## CAR 16:1;O

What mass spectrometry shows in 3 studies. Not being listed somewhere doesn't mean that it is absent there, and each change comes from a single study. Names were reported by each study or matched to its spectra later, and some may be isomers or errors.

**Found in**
• urine (Homo sapiens) | 1 study
• skeletal muscle (Homo sapiens) | 1 study
• liver (Rattus norvegicus) | 1 study